Kidney short-chain fatty acids in kidney-injured mice given Clostridium butyricum spores

Mice with acute kidney injury from bilateral renal ischemia-reperfusion received oral spores of Clostridium butyricum, a gut bacterium that produces butyrate, or no spores. Kidney tissue was analysed by targeted GC-MS for short-chain fatty acids.

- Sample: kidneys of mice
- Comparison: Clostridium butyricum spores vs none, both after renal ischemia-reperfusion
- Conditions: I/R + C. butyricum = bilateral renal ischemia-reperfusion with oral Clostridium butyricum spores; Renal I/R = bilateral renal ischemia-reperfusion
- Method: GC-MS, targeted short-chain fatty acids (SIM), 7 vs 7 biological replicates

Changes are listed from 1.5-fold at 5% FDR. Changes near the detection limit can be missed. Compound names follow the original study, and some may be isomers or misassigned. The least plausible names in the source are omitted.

Of 7 compounds compared, 2 were higher and none lower in “I/R + C. butyricum” than in “Renal I/R”.

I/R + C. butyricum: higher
- Butyric acid	2-fold
- Valeric acid	1.7-fold

Butyric acid is about 2-fold and valeric acid about 1.7-fold higher in kidneys of treated mice, in line with butyrate made in the gut reaching the circulation. Kidney tissue holds blood, so part of this signal may come from circulating acids.